## Streptococcus pyogenes PS003 (M77) cells: polar metabolites after 2 h in pooled human serum versus RPMI 1640

PS003 is a vaginal-swab isolate of Streptococcus pyogenes of the uncommon emm type M77, which is associated with puerperal sepsis. Bacteria grown overnight in rich broth were resuspended in pooled human serum, to mimic the bloodstream, or in RPMI 1640 medium. Cells were then quenched in cold PBS, washed and extracted, and their derivatized metabolites were measured by targeted GC-MS/MS.

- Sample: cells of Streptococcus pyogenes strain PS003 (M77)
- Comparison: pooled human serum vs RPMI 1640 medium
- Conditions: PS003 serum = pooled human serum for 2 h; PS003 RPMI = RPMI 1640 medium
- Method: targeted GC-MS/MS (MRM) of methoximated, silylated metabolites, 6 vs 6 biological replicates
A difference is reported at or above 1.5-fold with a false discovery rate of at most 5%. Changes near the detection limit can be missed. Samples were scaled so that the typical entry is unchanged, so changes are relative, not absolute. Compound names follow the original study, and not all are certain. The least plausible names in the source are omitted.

Of 53 compounds compared, 6 were higher and 14 lower in “PS003 serum” than in “PS003 RPMI”.

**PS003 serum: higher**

| Molecule | Fold | Same direction in |
| --- | --- | --- |
| Mannose 6-phosphate | 31× | 6/6 |
| Fructose 1-phosphate | 6.4× | 5/6 |
| Lysine | 5.3× | 6/6 |
| Adenosine | 1.8× | 6/6 |
| Nicotinic acid | 1.7× | 5/6 |
| Malic acid | 1.7× | 6/6 |

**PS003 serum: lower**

| Metabolite | Fold | Same direction in |
| --- | --- | --- |
| Phosphoenolpyruvic acid | 440× | 6/6 |
| 2-Phosphoglyceric acid | 350× | 6/6 |
| 3-Phosphoglyceric acid | 130× | 6/6 |
| Pantothenic acid | 19× | 6/6 |
| Asparagine | 8.8× | 6/6 |
| Threonine | 7.9× | 6/6 |
| Fructose | 6× | 6/6 |
| Adenine | 5.5× | 6/6 |
| Pyruvic acid | 4× | 6/6 |
| Thymine | 3.1× | 6/6 |
| Ribose | 2.6× | 6/6 |
| Uridine | 2.6× | 6/6 |
| Uracil | 2× | 6/6 |
| Methionine | 1.7× | 6/6 |

In serum, phosphoenolpyruvate, 2-phosphoglycerate and 3-phosphoglycerate drop by over 100-fold, and pyruvate is also lower. Mannose 6-phosphate, fructose 1-phosphate and lysine are higher. Pantothenate, asparagine and threonine decline markedly.